**Leu-Asp**

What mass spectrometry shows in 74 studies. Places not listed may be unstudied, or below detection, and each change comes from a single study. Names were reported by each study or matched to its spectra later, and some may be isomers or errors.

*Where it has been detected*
- feces (Mus musculus) — 10 studies
- cecal contents (Mus musculus) — 4 studies
- colon contents (Mus musculus) — 4 studies
- feces (Homo sapiens) — 3 studies
- cecal contents (Gallus gallus) — 2 studies
- liver (Mus musculus) — 2 studies
- cecal contents (Rattus norvegicus) — 2 studies
- salivary gland (Aedes aegypti) — 1 study
- cultured cells (Alexandrium pacificum) — 1 study
- hemolymph (Apis mellifera) — 1 study
- polyp (Aurelia coerulea) — 1 study
- polyp (Aurelia coerulea with Bacillus paramycoides) — 1 study
- fruiting body (Auricularia heimuer) — 1 study
- leaf (Avena sativa) — 1 study
- coelomic fluid (Azumapecten farreri) — 1 study
- cultured cells (Bacillus siamensis) — 1 study
- rumen fluid (Bos taurus) — 1 study
- leaf (Bougainvillea spectabilis) — 1 study
- root (Cucurbita pepo) — 1 study
- intestinal contents (Cyprinus carpio) — 1 study
- liver (Eleutheronema tetradactylum) — 1 study
- blood serum (Felis catus) — 1 study
- jejunal contents (Gallus gallus) — 1 study
- leaf (Ginkgo biloba) — 1 study
- leaf (Glycine max) — 1 study
- root (Glycine max) — 1 study
- seed (Glycine max) — 1 study
- stem (Glycine max) — 1 study
- cultured cells (Hannaella zeae) — 1 study
- cultured cells (Helicobacter pylori) — 1 study
- myometrium (Homo sapiens) — 1 study
- HEK293 cells (Homo sapiens) — 1 study
- saliva (Homo sapiens) — 1 study
- gastric cancer cell lines (Homo sapiens) — 1 study
- urine (Homo sapiens) — 1 study
- blood serum (Mus musculus) — 1 study
- heart left ventricle (Mus musculus) — 1 study
- feces (Mus musculus with Rhizopus microsporus) — 1 study
- hepatocellular carcinoma (Mus musculus) — 1 study
- NIH-3T3 cells (Mus musculus) — 1 study
- root (Nicotiana tabacum) — 1 study
- cultured cells (Nostoc sp.) — 1 study
- longissimus dorsi muscle (Oryctolagus cuniculus) — 1 study
- rhizome (Paris fargesii) — 1 study
- rhizome (Paris forrestii) — 1 study
- rhizome (Paris polyphylla) — 1 study
- rhizome (Paris polyphylla var. yunnanensis) — 1 study
- hemolymph (Plagiodera versicolora) — 1 study
- cultured cells (Pseudomonas umsongensis) — 1 study
- intestinal contents (Siniperca chuatsi) — 1 study
- cultured cells (Staphylococcus aureus) — 1 study
- leaf (Zea mays) — 1 study
- agricultural soil (microbial community) — 1 study

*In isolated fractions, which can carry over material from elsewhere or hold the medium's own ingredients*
- cultured cells, culture medium (Enterococcus faecium) — 1 study
- Caco-2 cells, culture medium (Homo sapiens) — 1 study
- cultured cells, culture medium (Lacticaseibacillus rhamnosus) — 1 study
- cultured cells, culture medium (Limosilactobacillus fermentum) — 1 study
- cultured cells, culture medium (Myxococcus xanthus) — 1 study
- cultured cells, culture medium (Pseudarthrobacter oxydans) — 1 study
- cultured cells, culture medium (Rhizopus microsporus) — 1 study
- cultured cells, culture medium (Streptomyces sp. HU2014) — 1 study
- synthetic bacterial community culture, culture medium (microbial community) — 1 study

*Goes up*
- feces of people taking metformin; high vs low responders to metformin: 2.5-fold (n=23)
- feces of mice; high-fat diet vs control diet: 2.7-fold (n=3)

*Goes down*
- caecal contents of male rats; chronic restraint stress vs no stress: 1.7-fold (n=6)
- conditioned MRS culture medium of Limosilactobacillus fermentum strain M5e grown anaerobically; 6400 µmol/L uric acid (48 h) vs plain MRS medium: 2.3-fold (n=3)